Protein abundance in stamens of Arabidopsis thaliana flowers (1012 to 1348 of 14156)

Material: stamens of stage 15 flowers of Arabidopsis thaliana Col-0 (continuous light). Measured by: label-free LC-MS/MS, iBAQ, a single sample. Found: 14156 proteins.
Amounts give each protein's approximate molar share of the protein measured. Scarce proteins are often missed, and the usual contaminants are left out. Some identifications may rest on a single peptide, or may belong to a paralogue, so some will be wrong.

Leucine-rich repeat extensin-like protein 5 (LRX5): 0.022%; Assimilatory sulfite reductase (ferredoxin), chloroplastic (SIR): 0.022%; Aminoaldehyde dehydrogenase ALDH10A9, peroxisomal (ALDH10A9): 0.022%; (thale cress) hypothetical protein (At1g21670): 0.021%; Ubiquitin domain-containing protein DSK2b (DSK2B): 0.021%; Geranylgeranyl diphosphate reductase, chloroplastic (CHLP): 0.021%; Rac-like GTP-binding protein ARAC6 (ARAC6): 0.021%; External alternative NAD(P)H-ubiquinone oxidoreductase B2, mitochondrial (NDB2): 0.021%; 2-methyl-6-phytyl-1,4-hydroquinone methyltransferase, chloroplastic (VTE3): 0.021%; N-acyl-aliphatic-L-amino acid amidohydrolase (At4g38220): 0.021%; Aspartyl protease family protein 2 (APF2): 0.021%; NAD-dependent epimerase/dehydratase domain-containing protein (At1g51410): 0.021%; At3g01250 (At3g01250): 0.021%; Mannose-1-phosphate guanylyltransferase 1 (CYT1): 0.021%; NAD-dependent malic enzyme 2, mitochondrial (NAD-ME2): 0.021%; Patellin-4 (PATL4): 0.021%; Dynamin-2B (DRP2B): 0.021%; Ubiquitin-fold modifier 1 (At1g77710): 0.021%; Biotin carboxyl carrier protein of acetyl-CoA carboxylase 1, chloroplastic (BCCP1): 0.021%; Photosystem I reaction center subunit VI-1, chloroplastic (PSAH1): 0.021%; Puromycin-sensitive aminopeptidase (MPA1): 0.021%; B3 domain-containing protein At3g11580 (ARF32): 0.021%; Sucrose transport protein SUC1 (SUC1): 0.021%; T-complex protein 1 subunit epsilon (CCT5): 0.021%; Glyceraldehyde-3-phosphate dehydrogenase GAPA2, chloroplastic (GAPA2): 0.021%.
Cytochrome b-c1 complex subunit 10, mitochondrial (UCRY): 0.021%; ADP-ribosylation factor-like protein 8a (ARL8A): 0.021%; Endoglucanase 14 (At2g44560): 0.021%; Heat shock protein 90-5, chloroplastic (HSP90-5): 0.021%; ATP-citrate synthase alpha chain protein 3 (ACLA-3): 0.021%; Phosphoglycerate kinase 2, chloroplastic (At1g56190): 0.021%; Soluble inorganic pyrophosphatase 5 (PPA5): 0.021%; Proline--tRNA ligase, cytoplasmic (At3g62120): 0.021%; Probable mitochondrial-processing peptidase subunit alpha-2, chloroplastic/mitochondrial (MPPalpha2): 0.021%; Glucan endo-1,3-beta-glucosidase 10 (At5g42100): 0.021%; 2-oxoglutarate dehydrogenase, E1 component (At5g65750): 0.021%; Carotenoid 9,10(9',10')-cleavage dioxygenase 1 (CCD1): 0.021%; Catalase-3 (CAT3): 0.021%; Ran-binding protein 1 homolog a (RANBP1A): 0.021%; strictosidine synthase (At1g74010): 0.021%; 26S proteasome non-ATPase regulatory subunit 8 homolog A (RPN12A): 0.021%; Small ribosomal subunit protein uS3z (RPS3A): 0.021%; Polyadenylate-binding protein RBP45B (RBP45B): 0.021%; Probable xyloglucan endotransglucosylase/hydrolase protein 7 (XTH7): 0.021%; Subtilisin-like protease SBT1.3 (SBT1.3): 0.02%; Phosphomannomutase (PMM): 0.02%; Diaminopimelate decarboxylase 2, chloroplastic (LYSA2): 0.02%; Eukaryotic translation initiation factor 3 subunit C (TIF3C1): 0.02%; Beta-glucosidase 44 (BGLU44): 0.02%; Glyceraldehyde-3-phosphate dehydrogenase GAPCP1, chloroplastic (GAPCP1): 0.02%.
Aldehyde dehydrogenase family 3 member F1 (ALDH3F1): 0.02%; SCP domain-containing protein (At4g25780): 0.02%; (thale cress) hypothetical protein (At4g14930): 0.02%; Aldehyde dehydrogenase family 3 member H1 (ALDH3H1): 0.02%; (thale cress) hypothetical protein (At3g22850): 0.02%; Acetylornithine deacetylase (At4g17830): 0.02%; Probable aquaporin PIP2-4 (PIP2-4): 0.02%; Defensin-like protein 232 (SCRL23): 0.02%; Probable aldo-keto reductase 4 (At1g60710): 0.02%; Calcium-transporting ATPase 8, plasma membrane-type (ACA8): 0.02%; 2-dehydro-3-deoxyphosphooctonate aldolase 1 (KDSA1): 0.02%; Pyrophosphate--fructose 6-phosphate 1-phosphotransferase subunit beta 1 (PFP-BETA1): 0.02%; Gamma carbonic anhydrase 1, mitochondrial (GAMMACA1): 0.02%; Prolyl carboxypeptidase like protein (At4g36195): 0.02%; NADH dehydrogenase [ubiquinone] 1 alpha subcomplex subunit 13-B (At2g33220): 0.02%; Serine carboxypeptidase-like 29 (SCPL29): 0.02%; ATP synthase subunit b, chloroplastic (atpF): 0.02%; Peptidyl-prolyl cis-trans isomerase Pin1 (PIN1): 0.02%; Stress-response A/B barrel domain-containing protein UP3 (UP3): 0.02%; DnaJ protein ERDJ3B (ERDJ3B): 0.02%; (thale cress) hypothetical protein (At5g66590): 0.02%; Putative defensin-like protein 231 (SCRL25): 0.02%; Pectin acetylesterase 7 (PAE7): 0.02%; Eukaryotic initiation factor 4A-2 (TIF4A-2): 0.02%; Probable ribose-5-phosphate isomerase 3, chloroplastic (RPI3): 0.02%.
Polygalacturonase inhibitor 2 (PGIP2): 0.02%; 26S proteasome regulatory subunit 6A homolog B (RPT5B): 0.02%; Alpha-aminoadipic semialdehyde synthase (LKR/SDH): 0.02%; Aspartate--tRNA ligase 2, cytoplasmic (IBI1): 0.02%; NEDD8-conjugating enzyme Ubc12 (RCE1): 0.02%; Transmembrane 9 superfamily member 3 (TMN3): 0.02%; Protein transport protein SEC23 F (SEC23F): 0.02%; Binding partner of ACD11 1 (BPA1): 0.02%; Phragmoplastin DRP1C (DRP1C): 0.02%; UDP-glucose 6-dehydrogenase 4 (UGD4): 0.02%; Alpha/beta-Hydrolases superfamily protein (At2g32520): 0.02%; 4-alpha-glucanotransferase DPE2 (DPE2): 0.02%; 31 kDa ribonucleoprotein, chloroplastic (CP31A): 0.02%; 26S proteasome non-ATPase regulatory subunit 3 homolog A (RPN3A): 0.019%; Large ribosomal subunit protein P1z (RPP1B): 0.019%; 12-oxophytodienoate reductase 3 (OPR3): 0.019%; Subtilisin-like protease SBT1.6 (SBT1.6): 0.019%; NQR: 0.019%; Cysteine synthase, mitochondrial (OASC): 0.019%; Cysteine desulfurase, mitochondrial (NIFS1): 0.019%; Glutamate-1-semialdehyde 2,1-aminomutase 2, chloroplastic (GSA2): 0.019%; Stress-induced protein KIN1 (KIN1): 0.019%; Xyloglucan endotransglucosylase/hydrolase protein 19 (XTH19): 0.019%; Glutamine synthetase cytosolic isozyme 1-1 (GLN1-1): 0.019%; Small ribosomal subunit protein eS1z (RPS3AA): 0.019%.
Glutathione reductase, chloroplastic (EMB2360): 0.019%; Phospho-2-dehydro-3-deoxyheptonate aldolase (At1g22410): 0.019%; Glutamate--cysteine ligase, chloroplastic (GSH1): 0.019%; Glycine-rich RNA-binding protein 2, mitochondrial (RBG2): 0.019%; Uncharacterized protein (At4g29700): 0.019%; Probable sarcosine oxidase (At2g24580): 0.019%; T10F20.8 protein (At1g18070): 0.019%; Beta carbonic anhydrase 5, chloroplastic (BCA5): 0.019%; Thioredoxin H5 (TRX5): 0.019%; 3-isopropylmalate dehydratase large subunit, chloroplastic (IIL1): 0.019%; Oxygen-evolving enhancer protein 3-2, chloroplastic (PSBQ2): 0.019%; ATP-dependent 6-phosphofructokinase 3 (PFK3): 0.019%; Glucose-6-phosphate isomerase 1, chloroplastic (PGI1): 0.019%; At2g46540/F11C10.23 (At2g46540): 0.019%; MLP-like protein 328 (MLP328): 0.019%; V-type proton ATPase subunit F (VHA-F): 0.019%; Coproporphyrinogen-III oxidase 1, chloroplastic (CPX1): 0.019%; V-type proton ATPase subunit G3 (VHA-G3): 0.019%; Adenosine kinase 2 (ADK2): 0.019%; Protein transport protein SEC31 homolog B (SEC31B): 0.019%; Actin-interacting protein 1-1 (AIP1-1): 0.019%; Probable pectin methylesterase CGR3 (CGR3): 0.019%; AT2G34250 protein (At2g34250): 0.019%; Inositol transporter 4 (INT4): 0.019%; Putative pectinesterase/pectinesterase inhibitor 28 (PME28): 0.019%.
Phospholipase D delta (PLDDELTA): 0.019%; Acetyl-coenzyme A carboxylase carboxyl transferase subunit beta, chloroplastic (accD): 0.019%; Beta-ureidopropionase (PYD3): 0.019%; Uncharacterized protein At3g62360 (At3g62360): 0.019%; Ferredoxin--NADP reductase, leaf isozyme 2, chloroplastic (LFNR2): 0.019%; Pyrophosphate--fructose 6-phosphate 1-phosphotransferase subunit alpha 2 (PFP-ALPHA2): 0.019%; (thale cress) hypothetical protein (At1g72230): 0.019%; Protein RETICULATA-RELATED 4, chloroplastic (RER4): 0.019%; Probable calcium-binding protein CML27 (CML27): 0.019%; Phosphoenolpyruvate carboxylase 1 (PPC1): 0.019%; AT5G63620: 0.019%; Fumarylacetoacetase (FAH): 0.018%; Large ribosomal subunit protein eL18y (RPL18B): 0.018%; Nitrogen regulatory protein P-II homolog (GLB1): 0.018%; Long chain acyl-CoA synthetase 5 (LACS5): 0.018%; Calcium-transporting ATPase 1, endoplasmic reticulum-type (ECA1): 0.018%; NADH dehydrogenase [ubiquinone] 1 beta subcomplex subunit 10-B (At3g18410): 0.018%; Vesicle-associated protein 1-1 (PVA11): 0.018%; Ubiquitin receptor RAD23d (RAD23D): 0.018%; Oil body-associated protein 1B (OBAP1B): 0.018%; glucose-6-phosphate 1-epimerase (At5g66530): 0.018%; Glutathione synthetase, chloroplastic (GSH2): 0.018%; Acyl-coenzyme A oxidase 2, peroxisomal (ACX2): 0.018%; Hypersensitive-induced response protein 2 (HIR2): 0.018%; Probable methyltransferase PMT24 (At1g29470): 0.018%.
Probable UDP-arabinose 4-epimerase 3 (At4g20460): 0.018%; Plant self-incompatibility protein S1 family protein (At3g10455): 0.018%; ABC transporter F family member 1 (ABCF1): 0.018%; Early nodulin-like protein 5 (ENODL5): 0.018%; Delta-1-pyrroline-5-carboxylate synthase B (P5CSB): 0.018%; Protein CDI (CDI): 0.018%; Glycerophosphodiester phosphodiesterase GDPDL3 (GDPDL3): 0.018%; Cytidine deaminase 1 (CDA1): 0.018%; NAD(P)-linked oxidoreductase superfamily protein (At2g21250): 0.018%; Putative defensin-like protein 236 (SCRL20): 0.018%; Dihydrolipoyllysine-residue acetyltransferase component 1 of pyruvate dehydrogenase complex, mitochondrial (LTA3): 0.018%; Transketolase-2, chloroplastic (TKL-2): 0.018%; ATP synthase protein MI25 (ATP4): 0.018%; Probable fructokinase-6, chloroplastic (At1g66430): 0.018%; Ubiquitin C-terminal hydrolase 13 (UBP13): 0.018%; Threonine synthase 1, chloroplastic (TS1): 0.018%; Glutamate--tRNA ligase, cytoplasmic (At5g26710): 0.018%; Thiosulfate sulfurtransferase 18 (STR18): 0.018%; Dolichyl-diphosphooligosaccharide--protein glycosyltransferase subunit 1B (OST1B): 0.018%; Probable methyltransferase PMT18 (At1g33170): 0.018%; Expansin-A24 (EXPA24): 0.018%; LysM domain-containing GPI-anchored protein 1 (LYM1): 0.018%; Sodium/calcium exchanger NCL (NCL): 0.018%; Uricase (At2g26230): 0.018%; Protein ECERIFERUM 2 (CER2): 0.018%.
Aspartic proteinase 36 (A36): 0.018%; Pectinesterase inhibitor domain-containing protein (At2g47340): 0.018%; Photosystem II stability/assembly factor HCF136, chloroplastic (HCF136): 0.018%; V-type proton ATPase subunit B2 (VHA-B2): 0.018%; Coatomer subunit zeta-3 (At4g08520): 0.018%; Putative polygalacturonase (At2g23900): 0.018%; Tautomerase/MIF superfamily protein (At5g01650): 0.018%; Protein ROH1A (ROH1A): 0.018%; Phosphoglycerate mutase-like protein (PGM): 0.018%; Cytochrome b (MT-CYB): 0.017%; Glucosidase 2 subunit beta (PSL4): 0.017%; Serine/arginine-rich splicing factor RSZ21 (RSZ21): 0.017%; Mitochondrial Rho GTPase 1 (MIRO1): 0.017%; Nascent polypeptide-associated complex subunit alpha-like protein 4 (At4g10480): 0.017%; Methionine--tRNA ligase, cytoplasmic (At4g13780): 0.017%; Probable dolichyl-diphosphooligosaccharide--protein glycosyltransferase subunit 3B (OST3B): 0.017%; Glyoxylate/hydroxypyruvate reductase A HPR2 (HPR2): 0.017%; At4g05400 (At4g05400): 0.017%; Mitochondrial pyruvate carrier 4 (MPC4): 0.017%; Diaminopimelate epimerase, chloroplastic (DAPF): 0.017%; Omega-amidase, chloroplastic (NLP3): 0.017%; Serine--tRNA ligase, cytoplasmic (At5g27470): 0.017%; Aldo-keto reductase family 4 member C8 (AKR4C8): 0.017%; Small nuclear ribonucleoprotein SmD3b (SMD3B): 0.017%; Thylakoid lumenal 16.5 kDa protein, chloroplastic (At4g02530): 0.017%.
Phosphoenolpyruvate/phosphate translocator 1, chloroplastic (PPT1): 0.017%; Protein transport protein SEC13 homolog A (SEC13A): 0.017%; Protein transport protein SEC24 A (SEC24A): 0.017%; NADH dehydrogenase [ubiquinone] iron-sulfur protein 5-B (At3g62790): 0.017%; (thale cress) hypothetical protein (At1g56580): 0.017%; Polyadenylate-binding protein 4 (PAB4): 0.017%; RNA-binding protein Y14 (Y14): 0.017%; Thioredoxin O1, mitochondrial (At2g35010): 0.017%; TBCC domain-containing protein 1 (At3g57890): 0.017%; UPF0603 protein At1g54780, chloroplastic (At1g54780): 0.017%; Photosystem I reaction center subunit N, chloroplastic (PSAN): 0.017%; Late embryogenesis abundant protein 47 (At5g27980): 0.017%; Beta-ketoacyl-[acyl-carrier-protein] synthase III, chloroplastic (At1g62640): 0.017%; (thale cress) hypothetical protein (At1g49740): 0.017%; Purple acid phosphatase 21 (PAP21): 0.017%; Threonine--tRNA ligase, mitochondrial 1 (THRRS): 0.017%; Gibberellin-regulated protein 4 (GASA4): 0.017%; PRA1 family protein B4 (PRA1B4): 0.017%; Glyoxylate/succinic semialdehyde reductase 1 (GLYR1): 0.017%; ATP sulfurylase 2 (APS2): 0.017%; Peroxisomal membrane protein 11E (PEX11E): 0.017%; Pectinesterase 4 (PME4): 0.017%; Transmembrane protein, putative (DUF1216) (At3g28770): 0.017%; ER membrane protein complex subunit 10 (At1g65270): 0.017%; Leucine--tRNA ligase, cytoplasmic (At1g09620): 0.017%.
Ubiquitin-conjugating enzyme E2 30 (UBC30): 0.017%; Ferredoxin--NADP reductase, root isozyme 1, chloroplastic (RFNR1): 0.017%; Small ribosomal subunit protein uS3c (rps3): 0.017%; Proline-tRNA ligase (DUF1680) (At5g12950): 0.017%; Acireductone dioxygenase 3 (ARD3): 0.017%; Protein RALF-like 25 (RALFL25): 0.017%; (thale cress) hypothetical protein (At5g02160): 0.017%; At2g31490 (At2g31490): 0.017%; Oligouridylate-binding protein 1C (UBP1C): 0.017%; Probable enoyl-CoA hydratase 1, peroxisomal (ECHIA): 0.017%; Signal peptidase complex subunit 2 (At2g39960): 0.017%; WPP domain-containing protein 2 (WPP2): 0.017%; GDSL esterase/lipase At1g29670 (At1g29670): 0.017%; Transmembrane 9 superfamily member 1 (TMN1): 0.017%; Eukaryotic translation initiation factor 4C (At2g04520): 0.017%; Malate dehydrogenase [NADP], chloroplastic (At5g58330): 0.017%; Sedoheptulose-1,7-bisphosphatase, chloroplastic (At3g55800): 0.017%; Transmembrane emp24 domain-containing protein p24delta4 (CYB): 0.017%; AT5G04750: 0.017%; Chlorophyll a-b binding protein 6, chloroplastic (LHCA1): 0.017%; Dolichyl-diphosphooligosaccharide--protein glycosyltransferase subunit 1A (OST1A): 0.017%; Acetyl-coenzyme A carboxylase carboxyl transferase subunit alpha, chloroplastic (CAC3): 0.017%; ER membrane protein complex subunit 1 (At5g11560): 0.017%; 3'(2'),5'-bisphosphate nucleotidase 1 (SAL1): 0.017%; Oil body-associated protein 2B (OBAP2B): 0.017%.
Ribose-phosphate pyrophosphokinase 4 (PRS4): 0.017%; Phragmoplastin DRP1A (DRP1A): 0.017%; ATP synthase E chain (At3g01130): 0.017%; Nucleic acid-binding, OB-fold-like protein (At2g40660): 0.017%; 26S proteasome regulatory subunit 6A homolog A (RPT5A): 0.017%; AT4G12290: 0.016%; AT3G47800: 0.016%; Isocitrate dehydrogenase [NADP], chloroplastic/mitochondrial (At5g14590): 0.016%; Chaperonin CPN60-like 1, mitochondrial (At2g33210): 0.016%; Leucine aminopeptidase (LKHA4): 0.016%; 24-methylenesterol C-methyltransferase 2 (SMT2): 0.016%; NADP-dependent malic enzyme 2 (NADP-ME2): 0.016%; At1g67350 (At1g67350): 0.016%; Glycine--tRNA ligase, mitochondrial 1 (At1g29880): 0.016%; Eukaryotic translation initiation factor 3 subunit E (TIF3E1): 0.016%; Presequence protease 1, chloroplastic/mitochondrial (PREP1): 0.016%; Vesicle-associated protein 2-1 (PVA21): 0.016%; Probable histone H2A.1 (At1g51060): 0.016%; At1g12570 (At1g12570): 0.016%; Eukaryotic translation initiation factor 3 subunit A (TIF3A1): 0.016%; (thale cress) hypothetical protein (At3g04620): 0.016%; Calvin cycle protein CP12-1, chloroplastic (CP12-1): 0.016%; Ubiquitin carboxyl-terminal hydrolase 3 (UCH3): 0.016%; Polyadenylate-binding protein 3 (PAB3): 0.016%; Porphobilinogen deaminase, chloroplastic (HEMC): 0.016%.
Beta-galactosidase (At3g27930): 0.016%; ATP-dependent Clp protease proteolytic subunit 5, chloroplastic (CLPP5): 0.016%; Sorbitol dehydrogenase (SDH): 0.016%; DSI-1VOC (At1g07645): 0.016%; Ubiquitin-conjugating enzyme E2 variant 1D (UEV1D): 0.016%; Ketose-bisphosphate aldolase class-II family protein (At1g18270): 0.016%; L-ascorbate peroxidase S, chloroplastic/mitochondrial (APXS): 0.016%; Outer envelope pore protein 16-2, chloroplastic (OEP162): 0.016%; Methionine gamma-lyase (MGL): 0.016%; Dihydroxy-acid dehydratase, chloroplastic (DHAD): 0.016%; Large ribosomal subunit protein eL27x (RPL27C): 0.016%; Lysine histidine transporter 2 (LHT2): 0.016%; Chlorophyll a-b binding protein 3, chloroplastic (LHCB3): 0.016%; Heparanase-like protein 1 (At5g07830): 0.016%; PLASMODESMATA CALLOSE-BINDING PROTEIN 4 (PDCB4): 0.016%; Mitogen-activated protein kinase 8 (MPK8): 0.016%; Outer envelope pore protein 16-1, chloroplastic (OEP161): 0.016%; Trifunctional UDP-glucose 4,6-dehydratase/UDP-4-keto-6-deoxy-D-glucose 3,5-epimerase/UDP-4-keto-L-rhamnose-reductase RHM3 (RHM3): 0.016%; Phosphoinositide phosphatase SAC6 (SAC6): 0.016%; Aspartic proteinase A3 (APA3): 0.016%; Lysine--tRNA ligase, cytoplasmic (At3g11710): 0.016%; DUF3700 domain-containing protein (At5g43830): 0.016%; Protein SIEVE ELEMENT OCCLUSION A (SEOA): 0.016%; Probable glutathione peroxidase 2 (GPX2): 0.016%; Uncharacterized protein At4g13200, chloroplastic (At4g13200): 0.016%.
Sulfite oxidase (SOX): 0.016%; Importin subunit alpha-1 (IMPA1): 0.016%; Oleosin (At2g25890): 0.016%; Basic blue protein (ARPN): 0.016%; Calcium-transporting ATPase 9, plasma membrane-type (ACA9): 0.016%; Ras-related protein RABF1 (RABF1): 0.016%; Chloroplast envelope quinone oxidoreductase homolog (CEQORH): 0.016%; (thale cress) hypothetical protein (At1g04290): 0.016%; Probable nucleoredoxin 1 (At1g60420): 0.016%; Carbamoyl phosphate synthase small chain, chloroplastic (CARA): 0.016%; Protein transport protein SEC23 B (SEC23B): 0.016%; Ras-related protein RABG3a (RABG3A): 0.016%; Aquaporin PIP2-2 (PIP2-2): 0.016%; Inner membrane localized protein (At1g42960): 0.015%; NAD(P)-binding Rossmann-fold superfamily protein (At3g20790): 0.015%; Alanine--tRNA ligase (ALATS): 0.015%; Beta-hexosaminidase 1 (HEXO1): 0.015%; Protein TOC75-3, chloroplastic (TOC75-3): 0.015%; ACT domain-containing protein ACR12 (ACR12): 0.015%; Eukaryotic translation initiation factor 3 subunit D (At5g44320): 0.015%; Succinate dehydrogenase assembly factor 4, mitochondrial (At5g67490): 0.015%; Beta-adaptin-like protein B (BETAB-AD): 0.015%; Thioredoxin M1, chloroplastic (At1g03680): 0.015%; ADP,ATP carrier protein 1, chloroplastic (AATP1): 0.015%; Proteasome subunit alpha type-6-A (PAA1): 0.015%.
ATPase 3, plasma membrane-type (AHA3): 0.015%; Protein SIEVE ELEMENT OCCLUSION B (SEOB): 0.015%; Cysteine-rich repeat secretory protein 18 (CRRSP18): 0.015%; Expansin-A4 (EXPA4): 0.015%; Ferritin-1, chloroplastic (FER1): 0.015%; Nucleosome assembly protein 1;2 (NAP1;2): 0.015%; Monodehydroascorbate reductase, chloroplastic/mitochondrial (MDAR5): 0.015%; Protease Do-like 1, chloroplastic (DEGP1): 0.015%; Patellin-2 (PATL2): 0.015%; Fructose-1,6-bisphosphatase 1, chloroplastic (CFBP1): 0.015%; Uncharacterized protein (At3g05900): 0.015%; Protein disulfide-isomerase 5-2 (PDIL5-2): 0.015%.